Title: Tryptophan-related metabolites in human feces from rectal cancer patients before radiotherapy

Stool was collected from people with rectal cancer one to two weeks before the radiotherapy phase of total neoadjuvant therapy, which combines chemotherapy and chemoradiotherapy before surgery. A targeted LC-MS/MS panel measured tryptophan and related compounds, several of which gut bacteria produce from dietary tryptophan. Indole, indole-3-acetic acid and indole-3-propionic acid are microbial products, xanthurenic acid is a product of the kynurenine pathway, and nicotinic acid is an NAD precursor that in feces may come from diet or bacteria.

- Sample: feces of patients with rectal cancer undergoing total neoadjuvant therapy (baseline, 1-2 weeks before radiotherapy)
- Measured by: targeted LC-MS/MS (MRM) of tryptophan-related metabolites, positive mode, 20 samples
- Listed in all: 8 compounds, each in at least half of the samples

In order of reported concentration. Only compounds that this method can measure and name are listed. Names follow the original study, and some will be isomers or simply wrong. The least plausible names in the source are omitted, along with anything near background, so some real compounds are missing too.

{"rank": 1, "molecule": "Glutamic acid"}
{"rank": 2, "molecule": "Indole"}
{"rank": 3, "molecule": "Tryptophan"}
{"rank": 4, "molecule": "Nicotinic acid"}
{"rank": 5, "molecule": "Histamine"}
{"rank": 6, "molecule": "Indole-3-acetic acid"}
{"rank": 7, "molecule": "Xanthurenic acid"}
{"rank": 8, "molecule": "Indole-3-propionic acid"}

Glutamic acid is by far the most concentrated compound in this panel. Indole is slightly more concentrated than tryptophan itself, which fits its production from tryptophan by bacterial tryptophanase. The other indole derivatives and xanthurenic acid are present at much lower concentrations.